**Leaf polar metabolites across a stepwise NaCl series (0–75 mM) in Arabidopsis thaliana Col-0**

Soil-grown Arabidopsis thaliana Col-0 plants were irrigated with nutrient solution whose NaCl content was raised in 4-day steps of 10, 25, 50 and 75 mM, starting 8 days after imbibition. Subsets of plants were held at each final level, and untreated plants received no salt. All salted plants received salt from 8 days after imbibition, and all plants were harvested together 24 days after imbibition. Higher final levels were therefore reached later and held for less time, and 75 mM was applied only for the last 4 days. Polar extracts of rosette leaves were profiled by gas chromatography with time-of-flight mass spectrometry.

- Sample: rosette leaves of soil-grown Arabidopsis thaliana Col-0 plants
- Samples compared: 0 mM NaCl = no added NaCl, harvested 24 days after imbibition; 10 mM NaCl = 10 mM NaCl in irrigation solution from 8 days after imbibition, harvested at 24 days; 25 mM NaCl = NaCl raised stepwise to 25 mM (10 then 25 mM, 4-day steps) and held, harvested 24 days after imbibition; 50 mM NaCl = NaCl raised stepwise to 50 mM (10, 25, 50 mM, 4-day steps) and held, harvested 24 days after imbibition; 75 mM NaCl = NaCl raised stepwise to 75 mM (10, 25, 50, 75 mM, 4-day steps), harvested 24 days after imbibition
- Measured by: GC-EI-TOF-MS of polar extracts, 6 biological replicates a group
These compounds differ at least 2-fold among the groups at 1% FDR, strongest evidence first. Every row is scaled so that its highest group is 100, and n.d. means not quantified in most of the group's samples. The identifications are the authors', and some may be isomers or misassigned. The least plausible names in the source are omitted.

Proline: 0 mM NaCl = 3, 10 mM NaCl = 3, 25 mM NaCl = 9, 50 mM NaCl = 27, 75 mM NaCl = 100; Fumaric acid: 0 mM NaCl = 100, 10 mM NaCl = 17, 25 mM NaCl = 12, 50 mM NaCl = 4, 75 mM NaCl = 7; Putrescine: 0 mM NaCl = 12, 10 mM NaCl = 18, 25 mM NaCl = 24, 50 mM NaCl = 60, 75 mM NaCl = 100; Succinic acid: 0 mM NaCl = 100, 10 mM NaCl = 21, 25 mM NaCl = 30, 50 mM NaCl = 11, 75 mM NaCl = 23; Glycine: 0 mM NaCl = 21, 10 mM NaCl = 20, 25 mM NaCl = 39, 50 mM NaCl = 47, 75 mM NaCl = 100; Threonine: 0 mM NaCl = 28, 10 mM NaCl = 31, 25 mM NaCl = 54, 50 mM NaCl = 70, 75 mM NaCl = 100; Phosphate: 0 mM NaCl = 100, 10 mM NaCl = 25, 25 mM NaCl = 26, 50 mM NaCl = 13, 75 mM NaCl = 15; Phenylalanine: 0 mM NaCl = 28, 10 mM NaCl = 37, 25 mM NaCl = 51, 50 mM NaCl = 61, 75 mM NaCl = 100; Malic acid: 0 mM NaCl = 100, 10 mM NaCl = 43, 25 mM NaCl = 43, 50 mM NaCl = 26, 75 mM NaCl = 38; Galactinol: 0 mM NaCl = 38, 10 mM NaCl = 52, 25 mM NaCl = 46, 50 mM NaCl = 69, 75 mM NaCl = 100; Raffinose: 0 mM NaCl = 23, 10 mM NaCl = 30, 25 mM NaCl = 44, 50 mM NaCl = 69, 75 mM NaCl = 100; cis-Aconitic acid: 0 mM NaCl = 100, 10 mM NaCl = 50, 25 mM NaCl = 92, 50 mM NaCl = 39, 75 mM NaCl = 45; Spermidine: 0 mM NaCl = 40, 10 mM NaCl = 57, 25 mM NaCl = 44, 50 mM NaCl = 100, 75 mM NaCl = 86.

Proline, putrescine, glycine, threonine, phenylalanine, galactinol and raffinose climb with salt and peak at 75 mM, with proline rising most steeply. In contrast, fumarate, succinate, malate and phosphate are highest in unsalted leaves and lower at every salt level. Spermidine peaks at 50 mM rather than 75 mM.